Lipid remodeling in mouse CD8+ T cells 24 h after activation with anti-CD3, anti-CD28 and IL-2 (positive-mode lipidomics)

CD8+ T cells purified from mouse spleen were activated in vitro through the T cell receptor (anti-CD3) and the costimulatory receptor CD28, with interleukin-2 added. At 24 h, equal numbers of cells were extracted, and the lipid phase was analysed by reversed-phase LC-MS in positive mode and compared with naive cells.

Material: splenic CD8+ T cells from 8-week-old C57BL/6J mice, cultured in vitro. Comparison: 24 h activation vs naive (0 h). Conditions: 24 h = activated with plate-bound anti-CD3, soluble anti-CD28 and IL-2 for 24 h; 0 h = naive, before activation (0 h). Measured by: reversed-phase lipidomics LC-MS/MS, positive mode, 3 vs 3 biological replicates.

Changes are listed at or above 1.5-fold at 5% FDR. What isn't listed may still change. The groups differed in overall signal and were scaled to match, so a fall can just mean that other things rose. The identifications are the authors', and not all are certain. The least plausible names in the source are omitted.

Of 73 compounds tested, 19 were higher and 8 lower in “24 h” than in “0 h”.

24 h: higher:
Cer 34:0;O2  5.6×, 3/3 agree
PC 32:1  5.1×, 3/3 agree
PE 16:0_16:1  5.1×, 3/3 agree
SM 32:1  3.6×, 3/3 agree
PE 18:0_20:3  3×, 3/3 agree
SM 34:2  2.8×, 3/3 agree
PC 30:0  2.6×, 3/3 agree
PE O-16:1_22:5  2.6×, 3/3 agree
LPE 16:0  2.5×, 3/3 agree
PC O-32:1  2.1×, 3/3 agree
PE 16:0_18:1  1.9×, 3/3 agree
PC 32:2  1.8×, 3/3 agree
LPC O-16:0  1.7×, 3/3 agree
PC 34:3  1.7×, 3/3 agree
PE O-16:1_18:1  1.7×, 3/3 agree
PE 18:1_22:6  1.6×, 3/3 agree
PC O-36:1  1.6×, 3/3 agree
PC 36:0  1.6×, 3/3 agree
PE 18:0_18:1  1.5×, 3/3 agree

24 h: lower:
SM 36:1  2.1×, 3/3 agree
PC O-38:5  2×, 3/3 agree
PC 36:4  1.8×, 3/3 agree
SM 38:1  1.6×, 3/3 agree
CAR 16:0  1.6×, 3/3 agree
PC 40:6  1.6×, 3/3 agree
PC O-34:2  1.6×, 3/3 agree
PC O-38:4  1.5×, 3/3 agree

Cer 34:0;O2, PC 32:1 and PE 16:0_16:1 rise about fivefold, alongside other saturated and monounsaturated phospholipids. Decreases include the sphingomyelins SM 36:1 and SM 38:1, polyunsaturated PC 36:4 and PC 40:6, and palmitoylcarnitine (CAR 16:0). Activated cells grow in size, which raises per-cell lipid signal.